## LPE P-18:0

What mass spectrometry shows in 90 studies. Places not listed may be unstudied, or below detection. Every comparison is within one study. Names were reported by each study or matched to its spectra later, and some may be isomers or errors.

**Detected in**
- blood plasma (Homo sapiens) [13 studies]
- blood serum (Mus musculus) [11 studies]
- liver (Mus musculus) [9 studies]
- blood serum (Rattus norvegicus) [5 studies]
- blood serum (Homo sapiens) [3 studies]
- saliva (Homo sapiens) [2 studies]
- gastrocnemius muscle (Mus musculus) [2 studies]
- hippocampus (Mus musculus) [2 studies]
- blood plasma (Mus musculus) [2 studies]
- brain (Mus musculus) [2 studies]
- feces (Mus musculus) [2 studies]
- liver (Rattus norvegicus) [2 studies]
- intestinal contents (Acrossocheilus fasciatus) [1 study]
- brain (Apis mellifera) [1 study]
- liver (Aquarana catesbeiana) [1 study]
- polyp (Aurelia coerulea) [1 study]
- polyp (Aurelia coerulea with Bacillus paramycoides) [1 study]
- cecum (Gallus gallus) [1 study]
- jejunal contents (Gallus gallus) [1 study]
- skeletal muscle (Homo sapiens) [1 study]
- heart left ventricle (Homo sapiens) [1 study]
- NCI-H460 cells (Homo sapiens) [1 study]
- HEC-1-B cells (Homo sapiens) [1 study]
- breast milk (Homo sapiens) [1 study]
- skin fibroblasts (Homo sapiens) [1 study]
- corneal epithelial cells (Homo sapiens) [1 study]
- corneal epithelial cells (Homo sapiens with Panax notoginseng) [1 study]
- bronchial epithelial lining fluid (Homo sapiens) [1 study]
- sputum (Homo sapiens) [1 study]
- Ramos cells (Homo sapiens) [1 study]
- urine (Homo sapiens) [1 study]
- feces (Homo sapiens) [1 study]
- meningioma (Homo sapiens) [1 study]
- in vitro-differentiated adipocytes (Homo sapiens) [1 study]
- cerebral cortex (Mus musculus) [1 study]
- testis (Mus musculus) [1 study]
- tumor-associated macrophages (Mus musculus) [1 study]
- heart left ventricle (Mus musculus) [1 study]
- intestinal contents (Mus musculus) [1 study]
- frontal lobe (Mus musculus) [1 study]
- skin wound (Mus musculus) [1 study]
- skin (Mus musculus) [1 study]
- KPC cells (Mus musculus) [1 study]
- colon contents (Mus musculus) [1 study]
- heart (Mus musculus) [1 study]
- lens fiber cells (Mus musculus) [1 study]
- epididymal white adipose tissue (Mus musculus) [1 study]
- skeletal muscle (Mus musculus) [1 study]
- visceral white adipose tissue (Mus musculus) [1 study]
- embryonic stem cells (Mus musculus) [1 study]
- brown adipose tissue (Mus musculus) [1 study]
- alveolar macrophages (Mus musculus) [1 study]
- cecal content (Rattus norvegicus) [1 study]
- liver (Silurus meridionalis) [1 study]
- biceps femoris muscle (Sus scrofa) [1 study]
- backfat (Sus scrofa) [1 study]
- longissimus dorsi muscle (Sus scrofa) [1 study]
- heart (Sus scrofa) [1 study]
- ileum (Sus scrofa) [1 study]

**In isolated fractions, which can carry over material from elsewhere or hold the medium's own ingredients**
- U251 cells, Golgi apparatus (Homo sapiens) [1 study]
- U251 cells, endoplasmic reticulum (Homo sapiens) [1 study]
- brain, Golgi apparatus (Homo sapiens) [1 study]

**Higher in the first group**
- liver of young male C57BL/6J mice; modified 30% inulin fiber diet vs regular diet: 2.2-fold (n=5)
- endoplasmic reticulum-enriched fractions from human U251 glioma cells; IDH1 R132H vs IDH1 wild-type: 1.8-fold (n=3)
- endoplasmic reticulum-enriched fractions from human U251 glioma cells; IDH1 R132C vs IDH1 wild-type: 2.3-fold (n=3)

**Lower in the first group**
- EDTA blood plasma of adults; acute GvHD onset vs no GvHD, both after allogeneic stem cell transplant: 1.9-fold (n=12)
- EDTA blood plasma of adults; transplant recipients at acute GvHD onset vs healthy sibling donors: 1.9-fold (n=12)
- human EDTA blood plasma from adults in HLA-identical sibling stem cell transplant pairs; transplant recipients at acute GVHD onset vs healthy sibling donors: 1.6-fold (n=26)

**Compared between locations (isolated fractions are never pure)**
- Homo sapiens U251 cells; endoplasmic reticulum vs Golgi apparatus, IDH1 wild-type cells: 1.9-fold higher (n=3)